Lipids detected in negative ion mode in colon contents of Trichinella spiralis-infected C57BL/6 mice

Male C57BL/6 mice were infected with the nematode Trichinella spiralis, and their colon contents were collected 8 days later, during the intestinal phase when adult worms live in the small intestine and provoke a Th2-driven inflammatory response. Lipids were extracted and profiled by reverse-phase LC-MS/MS in negative ion mode. Colon contents mix food residue, gut bacteria, mucus and host-shed material.

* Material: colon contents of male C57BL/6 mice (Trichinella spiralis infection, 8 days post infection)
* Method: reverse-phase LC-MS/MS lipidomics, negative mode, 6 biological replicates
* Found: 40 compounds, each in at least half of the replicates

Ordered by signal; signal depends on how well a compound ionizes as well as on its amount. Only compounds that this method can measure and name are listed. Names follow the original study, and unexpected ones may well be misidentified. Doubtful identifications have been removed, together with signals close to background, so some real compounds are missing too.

LPE 16:0; SM 18:1;O2/16:0; Cer 18:1;O2/16:0; LPC 16:0; LPE 18:1; LPC 18:0; PE 16:0_16:0; PE P-16:0_18:1; LPE 18:0; SM 42:2;O2; PC 16:0_18:1; PE 16:0_18:1; LPE 18:2; PE P-18:1_20:4; Cer 18:1;O2/24:0; LPC 18:2; PC 18:1_18:2; LPC 18:1; PC 16:0_18:2; PC 18:0_18:2; PC 16:0_16:0; Cer 18:1;O2/22:0; Cer 18:1;O2/18:0.
SM 40:1;O2; Cer 18:1;O2/24:1; Cer 18:1;O2/20:0; PE P-18:0_18:1; SM 42:1;O2; PE P-18:0_20:4; PI 16:0_18:2; PE 18:1_18:2; PC 18:0_18:1; PC 18:2_18:2; PS 18:0_18:1; PE 16:0_18:0; PA 16:0_18:1; LPC 16:1; PE P-40:4; PI 16:0_20:4; PI 16:0_18:0.

Behind LPE 16:0, the sphingomyelin SM 18:1;O2/16:0 and the ceramide Cer 18:1;O2/16:0 rank second and third. Ceramides and sphingomyelins with longer chains also sit relatively high in the list.